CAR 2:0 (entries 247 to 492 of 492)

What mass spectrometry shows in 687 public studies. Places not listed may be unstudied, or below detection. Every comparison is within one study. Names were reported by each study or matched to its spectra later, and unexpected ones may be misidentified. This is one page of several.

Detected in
ciPTEC-14.4 cells (Homo sapiens) — 1 study
activated T cells (Homo sapiens) — 1 study
milk (Homo sapiens) — 1 study
skeletal muscle (Homo sapiens) — 1 study
esophageal squamous cell carcinoma cells (Homo sapiens) — 1 study
glioblastoma xenograft (Homo sapiens with Mus musculus) — 1 study
nasal mucus (Homo sapiens) — 1 study
H9 embryonic stem cells (Homo sapiens) — 1 study
regulatory T cells (Homo sapiens) — 1 study
colorectum (Homo sapiens) — 1 study
OVCAR-8 cells (Homo sapiens) — 1 study
786-O cells (Homo sapiens) — 1 study
follicular fluid (Homo sapiens) — 1 study
PANC-1 cells (Homo sapiens) — 1 study
SW1990 cells (Homo sapiens) — 1 study
pancreas (Homo sapiens) — 1 study
Panc 10.05 cells (Homo sapiens) — 1 study
ISE6 cells (Ixodes scapularis) — 1 study
ISE6 cells (Ixodes scapularis with Anaplasma phagocytophilum) — 1 study
ISE6 cells (Ixodes scapularis with Borrelia burgdorferi) — 1 study
ISE6 cells (Ixodes scapularis with Rickettsia buchneri) — 1 study
cultured cells (Komagataella phaffii) — 1 study
promastigotes (Leishmania donovani) — 1 study
hemolymph plasma (Litopenaeus vannamei with Vibrio parahaemolyticus) — 1 study
forewing (Lycorma delicatula) — 1 study
anterior insular cortex (Macaca fascicularis) — 1 study
parietal cortex (Macaca fascicularis) — 1 study
primary visual cortex (Macaca fascicularis) — 1 study
colon (Macaca fascicularis) — 1 study
blood plasma (Macaca fascicularis with Plasmodium knowlesi) — 1 study
bone marrow plasma (Macaca fascicularis with Plasmodium knowlesi) — 1 study
blood plasma (Macaca mulatta with Plasmodium coatneyi) — 1 study
bone marrow plasma (Macaca mulatta with Plasmodium knowlesi) — 1 study
urine (Macaca mulatta with Plasmodium knowlesi) — 1 study
hepatopancreas (Macrobrachium rosenbergii) — 1 study
intestinal contents (Micropterus salmoides) — 1 study
acute myeloid leukemia cells (Mus musculus) — 1 study
bone marrow mesenchymal stromal cells (Mus musculus) — 1 study
glioblastoma (Mus musculus) — 1 study
chondrocytes (Mus musculus) — 1 study
LSK cells (Mus musculus) — 1 study
duodenal contents (Mus musculus) — 1 study
jejunal contents (Mus musculus) — 1 study
ileal contents (Mus musculus) — 1 study
feces (Mus musculus with Romboutsia ilealis) — 1 study
enthesis interstitial fluid (Mus musculus) — 1 study
brown adipocytes (Mus musculus) — 1 study
sperm (Mus musculus) — 1 study
blood (Mus musculus) — 1 study
testis (Mus musculus) — 1 study
dorsal skin (Mus musculus) — 1 study
B16 cells (Mus musculus) — 1 study
C2C12 cells (Mus musculus) — 1 study
oral squamous cell carcinoma (Mus musculus) — 1 study
femur (Mus musculus) — 1 study
MPC-5 cells (Mus musculus) — 1 study
group 2 innate lymphoid cells (Mus musculus) — 1 study
feces (Mus musculus with Rhizopus microsporus) — 1 study
jejunum (Mus musculus) — 1 study
BV-2 cells (Mus musculus) — 1 study
frontal lobe (Mus musculus) — 1 study
skin wound (Mus musculus) — 1 study
feces (Mus musculus with Limosilactobacillus fermentum) — 1 study
4T1 tumor (Mus musculus) — 1 study
tear fluid (Mus musculus) — 1 study
MSIE cells (Mus musculus) — 1 study
feces (Mus musculus with Saccharomyces boulardii) — 1 study
MC3T3-E1 cells (Mus musculus) — 1 study
intestine (Mus musculus) — 1 study
left ventricle (Mus musculus) — 1 study
liver tumor (Mus musculus) — 1 study
CD4+ T cells (Mus musculus) — 1 study
colorectal tumor (Mus musculus) — 1 study
subcutaneous adipose tissue (Mus musculus) — 1 study
gut contents (Mus musculus) — 1 study
intestinal contents (Mus musculus with Escherichia coli) — 1 study
stomach (Mus musculus) — 1 study
kidney (Mus musculus) — 1 study
heart ventricle (Mus musculus) — 1 study
lens (Mus musculus) — 1 study
lens fiber cells (Mus musculus) — 1 study
epididymal white adipose tissue (Mus musculus) — 1 study
visceral white adipose tissue (Mus musculus) — 1 study
CD8-positive T cells (Mus musculus) — 1 study
forebrain (Mus musculus with Toxoplasma gondii) — 1 study
embryonic stem cells (Mus musculus) — 1 study
prostate (Mus musculus) — 1 study
placenta (Mus musculus) — 1 study
fetal serum (Mus musculus) — 1 study
entorhinal cortex (Mus musculus) — 1 study
primary visual cortex (Mus musculus) — 1 study
embryonic fibroblasts (Mus musculus) — 1 study
macrophages (Mus musculus) — 1 study
striatum (Mus musculus) — 1 study
articular cartilage (Mus musculus) — 1 study
bone marrow stromal cells (Mus musculus) — 1 study
bone marrow monocytes (Mus musculus) — 1 study
Hoxb8-ER immortalized myeloid progenitors (Mus musculus) — 1 study
post-larva (Mytilus edulis) — 1 study
longissimus dorsi muscle (Oryctolagus cuniculus) — 1 study
abdominal aorta (Oryctolagus cuniculus) — 1 study
grain (Oryza sativa) — 1 study
blood plasma (Ovis aries) — 1 study
rumen fluid (Ovis aries) — 1 study
feces (Ovis aries) — 1 study
rumen contents (Ovis aries) — 1 study
longissimus dorsi muscle (Ovis aries) — 1 study
milk (Ovis aries) — 1 study
feces (Panthera tigris altaica) — 1 study
mycelium (Penicillium italicum) — 1 study
venom (Protobothrops flavoviridis) — 1 study
cultured cells (Pseudo-nitzschia multistriata) — 1 study
colon (Rattus norvegicus) — 1 study
kidney (Rattus norvegicus) — 1 study
myocardium (Rattus norvegicus) — 1 study
urine (Rattus norvegicus) — 1 study
left ventricle (Rattus norvegicus) — 1 study
INS-1 cells (Rattus norvegicus) — 1 study
hepatocytes (Rattus norvegicus) — 1 study
hippocampus (Rattus norvegicus) — 1 study
CTX TNA2 cells (Rattus norvegicus) — 1 study
NRK-49F cells (Rattus norvegicus) — 1 study
feces (Rhinolophus ferrumequinum) — 1 study
gill (Scapharca subcrenata) — 1 study
intestine (Seriola dumerili) — 1 study
midgut (Sesamia inferens) — 1 study
liver (Silurus meridionalis) — 1 study
intestinal contents (Siniperca chuatsi) — 1 study
cultured cells (Skeletonema marinoi) — 1 study
oocytes (Sus scrofa) — 1 study
Sertoli cells (Sus scrofa) — 1 study
cecal content (Sus scrofa) — 1 study
cervix (Sus scrofa) — 1 study
endometrium (Sus scrofa) — 1 study
backfat (Sus scrofa) — 1 study
jejunum (Sus scrofa) — 1 study
abdominal subcutaneous adipose tissue (Sus scrofa) — 1 study
perivascular adipose tissue (Sus scrofa) — 1 study
bone marrow adipose tissue (Sus scrofa) — 1 study
mesenteric adipose tissue (Sus scrofa) — 1 study
epicardial adipose tissue (Sus scrofa) — 1 study
omental adipose tissue (Sus scrofa) — 1 study
subcutaneous adipose tissue (Sus scrofa) — 1 study
intermuscular adipose tissue (Sus scrofa) — 1 study
mammary adipose tissue (Sus scrofa) — 1 study
pericardial adipose tissue (Sus scrofa) — 1 study
perirenal adipose tissue (Sus scrofa) — 1 study
retroperitoneal adipose tissue (Sus scrofa) — 1 study
spleen-associated adipose tissue (Sus scrofa) — 1 study
longissimus dorsi muscle (Sus scrofa) — 1 study
milk (Sus scrofa) — 1 study
liver (Sus scrofa) — 1 study
ileum (Sus scrofa) — 1 study
larva (Tenebrio molitor) — 1 study
larva (Thitarodes xiaojinensis) — 1 study
cultured cells (Trichosporon asahii) — 1 study
semen (Tursiops truncatus) — 1 study
seminal plasma (Tursiops truncatus) — 1 study
mycelium (Verticillium dahliae) — 1 study
leaf (Vitis vinifera) — 1 study
salt marsh sediment (microbial community) — 1 study
facial skin (microbial community with Mus musculus) — 1 study
supragingival dental plaque (microbial community with Homo sapiens) — 1 study
hindgut (microbial community with Bombus terrestris) — 1 study

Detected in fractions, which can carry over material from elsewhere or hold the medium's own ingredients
cell suspension culture, soluble fraction (Arabidopsis thaliana) — 1 study
duodenum, mucus (Camelus bactrianus) — 1 study
jejunum, mucus (Camelus bactrianus) — 1 study
ileum, mucus (Camelus bactrianus) — 1 study
cultured cells, extracellular vesicles (Coscinodiscus radiatus) — 1 study
urine, extracellular vesicles (Homo sapiens) — 1 study
glioblastoma stem cells, culture medium (Homo sapiens) — 1 study
glioblastoma stem cells, culture medium (Homo sapiens with Rattus norvegicus) — 1 study
gastric cancer organoids, culture medium (Homo sapiens) — 1 study
HepG2 cells, culture medium (Homo sapiens) — 1 study
HCE-T cells, culture medium (Homo sapiens) — 1 study
red blood cells, erythrocytes (Homo sapiens) — 1 study
hepatocytes, culture medium (Homo sapiens) — 1 study
bone marrow, blood plasma (Macaca mulatta with Plasmodium knowlesi) — 1 study
MSIE cells, culture medium (Mus musculus) — 1 study
brain organoids, culture medium (Rattus norvegicus) — 1 study
cultured cells, culture medium (Trypanosoma congolense) — 1 study
culture medium (Trypanosoma congolense) — 1 study

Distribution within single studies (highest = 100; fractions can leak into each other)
Homo sapiens: red blood cells 100, blood 72, blood plasma 25

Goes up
cisplatin-resistant human A2780/DDP ovarian cancer cells; cisplatin (10 µM, 24 h) vs control: 1.8× (n=3)
venous blood serum of healthy adult men; after maximal exercise vs at rest, natural bodybuilders: 1.5× (n=9)
venous blood serum of healthy adult men; after maximal exercise vs at rest, sprinters: 1.8× (n=8)
serum of Sprague-Dawley rats; podophyllotoxin (20 mg/kg/day) vs control: 3.1× (n=7)
serum of Sprague-Dawley rats; forced-swimming fatigue vs normal control: 1.8× (n=3)
blood serum of Sprague Dawley rats; high-dose shengxian decoction vs untreated, both with doxorubicin-induced heart failure: 1.8× (n=8)
blood serum of adults; end-stage renal disease vs healthy: 9.1× (n=68)
cultured bloodstream-form Trypanosoma brucei Lister 427 cells; acoziborole-resistant (drug withdrawn 48 h) vs wild type, both without drug: 1.5× (n=4)
cultured bloodstream-form Trypanosoma brucei Lister 427 cells; acoziborole-resistant vs wild type, both with acoziborole: 1.5× (n=4)
cells of Skeletonema marinoi RCC 75 cultures; 50 PSU vs 35 PSU salinity (24 h): 2.1× (n=5)
Trichosporon asahii yeast cells cultured in YPD medium; fluconazole-resistant vs fluconazole-sensitive strain, both untreated: 1.8× (n=6)
embryos laid by blood-fed Anopheles gambiae females; 22-24 h vs 4-6 h after laying, dsGFP control embryos: 3× (n=3)
embryos laid by blood-fed Anopheles gambiae females; 36-38 h vs 4-6 h after laying, dsGFP control embryos: 2.1× (n=3)
feces of adult C57BL/6J mice; DSS-induced colitis vs untreated control: 7.3× (n=8)
feces of male BALB/c mice; 3% DSS colitis (7 days) vs untreated control: 10× (n=8)
human feces; inflammatory bowel disease vs healthy controls: 11× (n=43)
feces of female C57BL/6J mice; antibiotic treatment vs untreated: 5.6× (n=8)
mature unmilled grains of Asian rice (Oryza sativa) varieties; black rice varieties vs brown rice varieties: 1.8× (n=4)
heads of mixed-sex adult Drosophila melanogaster on the iso31 background; fumin mutant vs iso31 control: 2.2× (n=5)
heart tissue of mice; 4-week swimming exercise vs sedentary: 6.2× (n=5)
human Hep-G2 hepatoblastoma cells; phenanthrene-9,10-dione (2 h) vs DMSO vehicle: 2.1× (n=4)
human Hep-G2 hepatoblastoma cells; mevastatin (2 h) vs DMSO vehicle: 4.3× (n=4)
human Hep-G2 hepatoblastoma cells; antimycin A (2 h) vs DMSO vehicle: 2× (n=4)
human Hep-G2 hepatoblastoma cells; simvastatin (2 h) vs DMSO vehicle: 2.5× (n=4)
hippocampus of male C57BL/6J mice; Semen Cuscutae flavonoids 120 mg/kg daily vs saline, both under chronic unpredictable mild stress: 1.8× (n=6)
human Huh7 hepatocellular carcinoma cells; CHML knockout vs parental: 1.7× (n=6)
surgically resected human kidney tissue from clear cell renal cell carcinoma patients; ccRCC tumour vs adjacent normal kidney: 13× (n=11)
leaves of field-grown Vitis vinifera 'Malvasia Fina' vines; esca scorched leaves vs healthy vines: 1.6× (n=6)
leaves of field-grown Vitis vinifera 'Malvasia Fina' vines; esca scorched vs chlorotic leaves: 1.6× (n=6)
liver of adult male wild toad-headed lizards (Phrynocephalus vlangalii); high altitude (4250 m) vs low altitude (2960 m) population: 1.7× (n=10)
human NCI-H2452 pleural mesothelioma cells; NF2 knockout vs control sgRNA: 2.5× (n=6)
xenografts in Swiss nude mice of an IACS-010759-responsive patient-derived ER+ breast cancer bone metastasis model; IACS-010759 vs untreated, IACS-responsive PDX: 1.6× (n=5)

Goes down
human adipocytes differentiated in vitro from adipose-derived mesenchymal stem cells; 10 µM cadmium chloride (48 h) vs untreated: 9.2× (n=6)
knee articular cartilage of wild-type male mice; 18-month-old vs 2-month-old: 2.6× (n=6)
backfat of finishing pigs; 30% DDGS diet vs control diet: 2.6× (n=6)
human blood plasma; hepatocellular carcinoma vs healthy donors: 1.6× (n=35)
human blood serum; non-functioning pituitary neuroendocrine tumor vs healthy: 1.7× (n=17)
blood serum of Sprague Dawley rats; doxorubicin-induced heart failure vs healthy control: 2.9× (n=8)
blood serum of Holstein dairy cattle; lactating cows vs heifers, both under normal conditions: 2.4× (n=6)
cultured bloodstream-form Trypanosoma brucei brucei; OXPA (0.85 µM, 5 h) vs DMSO vehicle: 2.4× (n=4)
caecal contents of juvenile BALB/c mice; LPS+OVA airway inflammation vs PBS control, females: 1.8× (n=5)
human corneal epithelial cells; blue-light exposure vs control: 1.9× (n=6)
cells of the diatom Coscinodiscus radiatus RCC 7277 (intracellular metabolites); Marinobacter sp. CS1 filtrate vs control medium, young cells: 2.7× (n=5)
cells of the diatom Coscinodiscus radiatus RCC 7277 (intracellular metabolites); Mameliella sp. CS4 filtrate vs control medium, young cells: 2.4× (n=5)
cells of the diatom Coscinodiscus radiatus RCC 7277 (intracellular metabolites); Marinobacter sp. CS1 filtrate vs control medium, old cells: 1.8× (n=5)
embryos laid by blood-fed Anopheles gambiae females; maternal AgTL2 knockdown vs dsGFP control, embryos at 36-38 h after laying: 2.1× (n=3)
immortalized mouse embryonic fibroblasts (Pkm2 floxed, Cre-ER); Pkm2 knockout (4-hydroxytamoxifen-induced Cre-ER) vs wild type: 1.6× (n=4)
feces of mice; control purified diet vs chow: 7.2× (n=5)
feces of human infants at risk of allergy; 12 months vs 6 months, vaginally delivered non-allergic infants: 4.4× (n=39)
rectal feces of Hu sheep lambs; after weaning vs before weaning: 1.9× (n=13)
feces of male BALB/c mice; paeonol 100 mg/kg vs vehicle, both with 3% DSS colitis: 5.4× (n=8)
heads of adult male Drosophila melanogaster (w1118CS); high sugar diet (7 days) vs control diet, both refed with glucose: 1.5× (n=5)
hippocampus of male Sprague-Dawley rats; Buyang Huanwu decoction vs untreated, both after middle cerebral artery occlusion: 2.1× (n=8)
intestinal digesta of female ICR mice after antibiotic treatment and fecal microbiota transplantation; young-donor vs aged-donor fecal microbiota transplant, both in aged mice: 4.2× (n=6)
liver of mice after hepatic ischemia-reperfusion; Btg2 knockout vs wild type, both after hepatic ischemia-reperfusion: 1.5× (n=5)
liver of male C57BL/6J mice; Malus hupehensis leaf extract (1.68 g/kg, 10 days) vs saline, both with carbon tetrachloride-induced liver injury: 1.7× (n=7)
liver of 90-week-old Rhode Island Red hens; mild to moderate hepatic steatosis vs healthy liver: 2.6× (n=7)
liver of 90-week-old Rhode Island Red hens; severe hepatic steatosis vs healthy liver: 1.8× (n=7)
mycelium of Cytospora chrysosperma strain CFCC 89981 grown 2 days in potato dextrose broth with sterilized poplar branches; CcPmk1 deletion vs wild type: 3.8× (n=5)
thioglycollate-elicited peritoneal macrophages from C57BL/6 mice; antibody staining plus FACS sorting vs direct pelleting: 2.6× (n=5)
human Ramos Burkitt lymphoma cells; BCR knockout vs wild type, untreated: 2× (n=4)
human Ramos Burkitt lymphoma cells; BCR knockout vs wild type, both with oligomycin (1 µM overnight): 3.1× (n=4)

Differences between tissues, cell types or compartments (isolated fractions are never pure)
Homo sapiens; red blood cell fraction vs plasma: 2.7× higher (n=4)